LPC P-16:0

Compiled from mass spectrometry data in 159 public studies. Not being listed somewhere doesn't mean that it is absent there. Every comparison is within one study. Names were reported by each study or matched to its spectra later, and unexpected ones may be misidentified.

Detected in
* blood plasma (Homo sapiens) [19 studies]
* blood serum (Mus musculus) [16 studies]
* blood serum (Homo sapiens) [14 studies]
* liver (Mus musculus) [11 studies]
* blood serum (Rattus norvegicus) [8 studies]
* blood plasma (Mus musculus) [4 studies]
* feces (Mus musculus) [4 studies]
* colon (Mus musculus) [3 studies]
* heart (Mus musculus) [3 studies]
* blood serum (Ovis aries) [3 studies]
* blood serum (Bos taurus) [2 studies]
* blood serum (Gallus gallus) [2 studies]
* HCT116 cells (Homo sapiens) [2 studies]
* skeletal muscle (Homo sapiens) [2 studies]
* A549 cells (Homo sapiens) [2 studies]
* tumor-associated macrophages (Mus musculus) [2 studies]
* brain (Mus musculus) [2 studies]
* blood serum (Sus scrofa) [2 studies]
* blood plasma (Bos taurus) [1 study]
* blood serum (Canis lupus familiaris) [1 study]
* blood plasma (Canis lupus familiaris) [1 study]
* liver (Canis lupus familiaris) [1 study]
* lung (Canis lupus familiaris) [1 study]
* lung (Canis lupus familiaris with Toxocara canis) [1 study]
* antler tip mesenchyme (Cervus nippon) [1 study]
* visceral mass (Corbicula fluminea) [1 study]
* sperm (Crassostrea gigas) [1 study]
* oocytes (Crassostrea gigas) [1 study]
* hindgut (Cyprinus carpio) [1 study]
* hindgut (Cyprinus carpio with Aeromonas hydrophila) [1 study]
* blood plasma (Gallus gallus) [1 study]
* blood plasma (Gallus gallus with Mycoplasma synoviae) [1 study]
* cecum (Gallus gallus) [1 study]
* liver (Homo sapiens) [1 study]
* HONE-1 cells (Homo sapiens) [1 study]
* HL-60 cells (Homo sapiens) [1 study]
* colorectal tumor (Homo sapiens) [1 study]
* carotid atherosclerotic plaque (Homo sapiens) [1 study]
* HepG2 cells (Homo sapiens) [1 study]
* nasal lavage fluid (Homo sapiens) [1 study]
* MDA-MB-231 cells (Homo sapiens) [1 study]
* Huh7 cells (Homo sapiens) [1 study]
* heart left ventricle (Homo sapiens) [1 study]
* feces (Homo sapiens) [1 study]
* diabetic foot ulcer (Homo sapiens with Staphylococcus aureus) [1 study]
* colon (Homo sapiens) [1 study]
* left atrial appendage (Homo sapiens) [1 study]
* tear fluid (Homo sapiens) [1 study]
* A549 cells (Homo sapiens with Alphainfluenzavirus influenzae) [1 study]
* glioma cells (Homo sapiens) [1 study]
* kidney (Homo sapiens) [1 study]
* A2780/DDP cells (Homo sapiens) [1 study]
* Ramos cells (Homo sapiens) [1 study]
* blood plasma (Homo sapiens with Trypanosoma brucei) [1 study]
* H9 embryonic stem cells (Homo sapiens) [1 study]
* anterior insular cortex (Macaca fascicularis) [1 study]
* parietal cortex (Macaca fascicularis) [1 study]
* primary visual cortex (Macaca fascicularis) [1 study]
* bone marrow mesenchymal stromal cells (Mus musculus) [1 study]
* oral squamous cell carcinoma (Mus musculus) [1 study]
* gastrocnemius muscle (Mus musculus) [1 study]
* heart left ventricle (Mus musculus) [1 study]
* hepatocellular carcinoma (Mus musculus) [1 study]
* BV-2 cells (Mus musculus) [1 study]
* intestinal contents (Mus musculus) [1 study]
* left ventricle (Mus musculus) [1 study]
* colorectal tumor (Mus musculus) [1 study]
* stomach (Mus musculus) [1 study]
* skeletal muscle (Mus musculus) [1 study]
* embryonic stem cells (Mus musculus) [1 study]
* brown adipose tissue (Mus musculus) [1 study]
* RAW264.7 cells (Mus musculus) [1 study]
* colon contents (Mus musculus) [1 study]
* colon contents (Mus musculus with Trichinella spiralis) [1 study]
* hippocampus (Mus musculus) [1 study]
* longissimus dorsi muscle (Ovis aries) [1 study]
* cecal contents (Rattus norvegicus) [1 study]
* blood plasma (Rattus norvegicus) [1 study]
* colon (Rattus norvegicus) [1 study]
* esophagus (Rattus norvegicus) [1 study]
* liver (Rattus norvegicus) [1 study]
* lung (Rattus norvegicus) [1 study]
* feces (Rattus norvegicus) [1 study]
* intestine (Seriola dumerili) [1 study]
* biceps femoris muscle (Sus scrofa) [1 study]
* perivascular adipose tissue (Sus scrofa) [1 study]
* bone marrow adipose tissue (Sus scrofa) [1 study]
* mesenteric adipose tissue (Sus scrofa) [1 study]
* epicardial adipose tissue (Sus scrofa) [1 study]
* mammary adipose tissue (Sus scrofa) [1 study]
* longissimus dorsi muscle (Sus scrofa) [1 study]
* heart (Sus scrofa) [1 study]
* ileum (Sus scrofa) [1 study]

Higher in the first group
* Jinhua vs Landrace × Yorkshire pigs, at 180 days of age — biceps femoris muscle of 180-day-old pigs — 2.6x (n=6)
* PRODH knockdown vs scrambled shRNA, primed state — human H9 embryonic stem cells — 1.6x (n=6)

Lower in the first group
* cisplatin (10 µM, 24 h) vs control — cisplatin-resistant human A2780/DDP ovarian cancer cells — 7.1x (n=3)
* influenza A H1N1 (WSN) infection vs mock — human A549 lung adenocarcinoma cells — 1.6x (n=6)
* FH-deficient RCC vs no-tumor controls — human blood plasma — 3.6x (n=10)
* FH-deficient RCC vs FH-wildtype RCC — human blood plasma — 2.5x (n=10)
* traumatic intracerebral hemorrhage vs controls — human blood serum — 3x (n=10)
* fatal vs asymptomatic COVID-19 — serum of adult COVID-19 patients without major comorbidities — 2.3x (n=16)
* Taz knockout vs wild type, both on control chow — heart of mice — 5.9x (n=6)